**Flavonoids identified in stems of green and purple Mentha canadensis**

Young stems were collected from field-grown plants of two Mentha canadensis cultivars, one purple and one green, 20 days after planting, and extracted in aqueous methanol. The analysis was a targeted liquid chromatography–tandem mass spectrometry survey aimed at flavonoids, so other classes of metabolites were not sought. The purple cultivar is known to contain more anthocyanin and total flavone than the green one. This list combines the compounds reported across both cultivars.

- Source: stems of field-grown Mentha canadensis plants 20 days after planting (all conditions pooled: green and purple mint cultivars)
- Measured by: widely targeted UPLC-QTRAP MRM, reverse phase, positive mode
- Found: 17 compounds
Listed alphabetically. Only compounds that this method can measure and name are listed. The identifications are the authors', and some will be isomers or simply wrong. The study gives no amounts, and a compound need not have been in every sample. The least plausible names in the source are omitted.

- 5-Hydroxy-6,7,3',4'-tetramethoxyflavone (tentative)
- Acacetin
- Apigenin 7-glucoside (tentative)
- Apigenin 7-glucuronide
- Cirsimaritin
- Diosmetin
- Diosmetin 7-O-glucuronide
- Eriocitrin
- Eriodictyol
- Hesperetin
- Hesperidin (tentative)
- Isosakuranetin
- Linarin
- Luteolin 7-glucuronide
- Naringenin
- Narirutin
- Scolymoside (tentative)

The names cover three families of mint phenolics: flavanones and their rutinosides (eriodictyol and eriocitrin, naringenin and narirutin, hesperetin and hesperidin), flavone 7-O-glucuronides and glycosides of luteolin, apigenin and diosmetin, and methylated flavones such as acacetin, cirsimaritin and a tetramethoxyflavone.